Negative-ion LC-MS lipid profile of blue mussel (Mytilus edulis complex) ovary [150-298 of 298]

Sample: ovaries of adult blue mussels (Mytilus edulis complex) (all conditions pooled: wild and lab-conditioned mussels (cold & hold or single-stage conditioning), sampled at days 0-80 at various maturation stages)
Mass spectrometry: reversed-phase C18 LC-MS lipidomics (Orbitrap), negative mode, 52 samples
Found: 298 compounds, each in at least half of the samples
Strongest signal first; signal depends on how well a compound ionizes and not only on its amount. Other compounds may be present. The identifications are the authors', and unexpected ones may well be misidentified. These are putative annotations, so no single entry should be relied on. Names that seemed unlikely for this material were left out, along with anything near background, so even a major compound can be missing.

| compound | found in |
| --- | --- |
| PC 32:3 | 52/52 |
| PC 38:8 | 52/52 |
| PE O-39:2 or PE P-39:1 | 52/52 |
| PI 42:5 | 52/52 |
| PE 42:4 | 52/52 |
| PC O-32:2 or PC P-32:1 | 52/52 |
| PS O-42:6 or PS P-42:5 | 52/52 |
| PE O-36:1 or PE P-36:0 | 52/52 |
| LPC 20:2 | 52/52 |
| PE 42:7 | 52/52 |
| PE 36:2 | 52/52 |
| PI 41:5 | 52/52 |
| PS 39:6 | 52/52 |
| CL 80:17 | 52/52 |
| PI 40:10 | 51/52 |
| PC 32:4 | 52/52 |
| PE 36:1 | 51/52 |
| PC O-30:1 or PC P-30:0 | 52/52 |
| CerPE 35:2;O2 | 52/52 |
| PS 40:7 | 52/52 |
| Cer 40:2 | 52/52 |
| PC O-38:1 or PC P-38:0 | 52/52 |
| PE O-41:4 or PE P-41:3 | 52/52 |
| PI 37:4 | 52/52 |
| PE O-41:7 or PE P-41:6 | 52/52 |
| PC O-39:2 or PC P-39:1 | 52/52 |
| PC 42:4 | 52/52 |
| PC O-40:8 or PC P-40:7 | 52/52 |
| CL 86:19 | 52/52 |
| LPI 20:1 | 52/52 |
| PC 38:9 | 52/52 |
| LPC 20:5 | 52/52 |
| PE O-34:1 or PE P-34:0 | 52/52 |
| Cer 37:2 | 52/52 |
| LPC O-18:1 or LPC P-18:0 | 52/52 |
| PE 40:4 | 52/52 |
| PI 42:11 | 51/52 |
| CL 84:19 | 52/52 |
| PE 36:6 | 52/52 |
| LPC O-18:0 | 52/52 |
| PE 41:7 | 52/52 |
| CL 86:21 | 52/52 |
| LPC 22:2 | 51/52 |
| PE 34:5 | 52/52 |
| PE O-37:4 or PE P-37:3 | 52/52 |
| PE 38:2 | 52/52 |
| PE O-42:3 or PE P-42:2 | 52/52 |
| LPE 18:0 | 52/52 |
| PC O-42:3 or PC P-42:2 | 51/52 |
| PI 42:3 | 52/52 |
| PI 42:4 | 52/52 |
| PI 36:3 | 51/52 |
| PE O-34:5 or PE P-34:4 | 51/52 |
| PE 39:5 | 52/52 |
| LPE 20:5 | 52/52 |
| PI 38:7 | 52/52 |
| PC 42:9 | 52/52 |
| Cer 38:2 | 52/52 |
| PE 34:1 | 52/52 |
| PE 35:5 | 52/52 |
| PE 36:3 | 52/52 |
| CerPE 36:2 | 51/52 |
| LPC O-16:1 or LPC P-16:0 | 52/52 |
| PC O-31:0 | 50/52 |
| CL 86:20 | 51/52 |
| PI 39:4 | 52/52 |
| PI 42:10 | 51/52 |
| PC 28:0 | 52/52 |
| CerPE 36:3;O3 | 52/52 |
| LPE 20:2 | 52/52 |
| CL 88:21 | 52/52 |
| PE 42:6 | 52/52 |
| PE O-34:3 or PE P-34:2 | 52/52 |
| PC 34:0 | 52/52 |
| PS O-42:3 or PS P-42:2 | 52/52 |
| PE 40:2 | 52/52 |
| LPC O-17:0 | 52/52 |
| PC O-32:3 or PC P-32:2 | 50/52 |
| LPC O-20:1 or LPC P-20:0 | 51/52 |
| PS O-42:2 or PS P-42:1 | 52/52 |
| HexCer 34:1;O2 | 52/52 |
| PC 36:7 | 52/52 |
| PE 41:3 | 52/52 |
| PE 32:1 | 52/52 |
| PS 38:2 | 52/52 |
| LPE O-18:0 | 52/52 |
| PC 33:0 | 52/52 |
| LPE 20:1 | 52/52 |
| PI 40:2 | 51/52 |
| LPE 22:6 | 52/52 |
| PC 38:1 | 52/52 |
| LPC 18:2 | 48/52 |
| PC 44:9 | 52/52 |
| PE 38:7 | 52/52 |
| CerPE 34:1;O2 | 52/52 |
| PC 44:7 | 50/52 |
| PI 42:9 | 50/52 |
| CL 80:16 | 51/52 |
| LPC 19:1 | 49/52 |
| CL 84:18 | 52/52 |
| PC 44:11 | 50/52 |
| CAEP 42:2 | 50/52 |
| LPC 22:5 | 49/52 |
| PS 36:5 | 51/52 |
| PE O-35:3 or PE P-35:2 | 51/52 |
| PE 44:11 | 52/52 |
| LPS 22:2 | 52/52 |
| PI O-36:5 or PI P-36:4 | 52/52 |
| LPE 18:1 | 52/52 |
| PA 44:7 | 49/52 |
| LPE 22:2 | 52/52 |
| PI 36:6 | 50/52 |
| PC O-42:4 or PC P-42:3 | 51/52 |
| LPE O-18:2 or LPE P-18:1 | 51/52 |
| LPC 20:4 | 49/52 |
| PS 42:2 | 49/52 |
| PE 37:6 | 49/52 |
| PE 37:4 | 52/52 |
| LPE 20:0 | 52/52 |
| PA O-38:2 or PA P-38:1 | 52/52 |
| CAEP 42:3 | 47/52 |
| CL 82:16 | 48/52 |
| PE 39:7 | 52/52 |
| CerPE 38:3 | 45/52 |
| LPC 22:3 | 48/52 |
| PE 40:10 | 50/52 |
| LPC 20:3 | 41/52 |
| PI 44:7 | 43/52 |
| CerPE 35:1 | 45/52 |
| HexCer 36:2;O2 | 50/52 |
| PE 38:1 | 49/52 |
| PG 34:1 | 51/52 |
| PS 38:4 | 51/52 |
| LPE 19:0 | 46/52 |
| PE 40:9 | 49/52 |
| PS O-38:4 or PS P-38:3 | 49/52 |
| PC 34:6 | 51/52 |
| LPE 17:0 | 50/52 |
| LPE 20:4 | 50/52 |
| LPC 18:3 | 40/52 |
| LPS 22:6 | 52/52 |
| LPC 18:4 | 40/52 |
| PE 40:8 | 35/52 |
| PS 44:8 | 39/52 |
| PE 37:2 | 48/52 |
| CL 78:15 | 40/52 |
| CL 80:15 | 34/52 |
| PE 38:8 | 49/52 |
| PE 35:2 | 29/52 |